**Lipids of Arabidopsis thaliana ahp2 ahp3 ahp5 triple-mutant seedlings compared with Col-0, without salt**

AHP2, AHP3 and AHP5 are histidine phosphotransfer proteins that relay the cytokinin signal from the membrane receptors to nuclear response regulators. Their triple mutant is nearly blind to cytokinin and is salt tolerant. Whole mutant and wild-type Col-0 seedlings were grown for 10 days, moved to half-strength MS agar without NaCl for 24 h, and profiled by reverse-phase LC-MS lipidomics.

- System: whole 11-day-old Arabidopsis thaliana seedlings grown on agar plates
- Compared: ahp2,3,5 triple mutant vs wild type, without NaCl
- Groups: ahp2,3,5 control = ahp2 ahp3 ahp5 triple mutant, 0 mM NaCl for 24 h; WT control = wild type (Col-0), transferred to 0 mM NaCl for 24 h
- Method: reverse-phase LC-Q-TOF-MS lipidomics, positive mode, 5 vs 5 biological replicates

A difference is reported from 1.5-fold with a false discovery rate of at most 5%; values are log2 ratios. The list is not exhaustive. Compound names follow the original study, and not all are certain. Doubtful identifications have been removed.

Of 114 compounds tested, 26 were higher and 4 lower in “ahp2,3,5 control” than in “WT control”.

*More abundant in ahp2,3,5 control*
- TG 56:4	+4.8, q=2e-05
- TG 50:3	+3.8, q=4e-07
- TG 56:5	+3.7, q=2e-05
- TG 56:3	+3.4, q=4e-05
- TG 56:6	+2.4, q=5e-06
- TG 50:2	+2.4, q=2e-05
- TG 52:6	+2.4, q=2e-07
- TG 50:4	+2.0, q=0.0004
- TG 52:5	+2.0, q=1e-06
- TG 52:7	+1.8, q=1e-06
- TG 52:4	+1.5, q=5e-06
- DGDG 36:2	+1.4, q=1e-07
- TG 50:1	+1.3, q=0.04
- TG 54:4	+1.3, q=0.002
- DGDG 36:4	+1.2, q=3e-08
- Pheophorbide A	+1.2, q=0.003
- TG 52:3	+1.0, q=0.0004
- SQDG 36:4	+0.9, q=6e-05
- TG 50:5	+0.9, q=0.002
- alpha-Tocopherol	+0.9, q=5e-06
- SQDG 36:5	+0.9, q=4e-07
- Ubiquinol-9	+0.8, q=4e-07
- TG 54:9	+0.7, q=3e-05
- DGDG 36:5	+0.6, q=4e-07
- SQDG 34:3	+0.6, q=2e-07

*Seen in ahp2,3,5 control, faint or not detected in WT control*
- TG 58:4	4/5 replicates

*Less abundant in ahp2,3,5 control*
- PC 34:6	-1.1, q=5e-06
- PE 34:1	-0.7, q=4e-07
- MGDG 34:4	-0.6, q=4e-07
- PC 34:5	-0.6, q=4e-07

Triacylglycerols dominate the increases, especially species with 56 and 58 acyl carbons. These large TAGs usually carry very-long-chain fatty acids typical of seed storage oil, so part of the difference may reflect slower oil mobilization in the smaller mutant seedlings. Several DGDG and SQDG species, alpha-tocopherol and ubiquinol-9 are also higher.